14-HDoHE

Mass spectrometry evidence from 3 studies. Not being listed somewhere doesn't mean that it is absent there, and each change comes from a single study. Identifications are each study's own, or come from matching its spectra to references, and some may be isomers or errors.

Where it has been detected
microglia (Mus musculus); 1 study
blood plasma (Mus musculus); 1 study
bronchoalveolar lavage fluid (Mus musculus); 1 study
bronchoalveolar lavage fluid (Mus musculus with Influenza A virus); 1 study

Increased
bronchoalveolar lavage fluid of C57BL/6 mice | influenza X31 infection (day 7) vs mock | 3.2× (n=10)
bronchoalveolar lavage fluid of C57BL/6 mice | influenza PR8 infection, 200 PFU (day 7) vs mock | 2.8× (n=10)
bronchoalveolar lavage fluid of C57BL/6 mice | influenza PR8 infection (19 days) vs mock (PBS, 19 days) | 3.3× (n=4)
bronchoalveolar lavage fluid of C57BL/6 mice | influenza PR8 infection (6 days) vs mock (PBS, 19 days) | 8.7× (n=4)
bronchoalveolar lavage fluid of C57BL/6 mice | influenza PR8 infection (9 days) vs mock (PBS, 19 days) | 11× (n=4)
bronchoalveolar lavage fluid of C57BL/6 mice | influenza PR8 infection (11 days) vs mock (PBS, 19 days) | 3.9× (n=4)
bronchoalveolar lavage fluid of C57BL/6 mice | influenza PR8 infection (13 days) vs mock (PBS, 19 days) | 2.9× (n=3)
bronchoalveolar lavage fluid of C57BL/6 mice | influenza PR8 infection (day 6) vs PBS mock | 3.3× (n=5)
bronchoalveolar lavage fluid of C57BL/6 mice | influenza PR8 infection (day 9) vs PBS mock | 3.9× (n=5)
bronchoalveolar lavage fluid of C57BL/6 mice | influenza X31 day 7 vs mock (PBS, day 13) | 12× (n=4)
bronchoalveolar lavage fluid of C57BL/6 mice | influenza X31 day 10 vs mock (PBS, day 13) | 8.4× (n=4)
bronchoalveolar lavage fluid of C57BL/6 mice | influenza X31 day 13 vs mock (PBS), both at day 13 | 9.6× (n=4)
bronchoalveolar lavage fluid of C57BL/6 mice | influenza PR8 day 6 vs mock (PBS, day 13) | 3.2× (n=4)
bronchoalveolar lavage fluid of C57BL/6 mice | influenza PR8 day 9 vs mock (PBS, day 13) | 8.3× (n=4)